Androstanediol monosulfate

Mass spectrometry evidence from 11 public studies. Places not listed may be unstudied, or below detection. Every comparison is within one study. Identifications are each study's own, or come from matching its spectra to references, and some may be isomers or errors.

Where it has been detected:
- blood plasma (Homo sapiens); 8 studies
- blood serum (Homo sapiens); 2 studies

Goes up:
- human blood plasma (EDTA) from a pediatric hospital cohort; male vs female participants, mixed healthy and pediatric disease cohort: 5.1x (n=79)

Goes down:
- venous blood serum of healthy adult men; natural bodybuilders vs untrained men, at rest: 2.8x (n=7)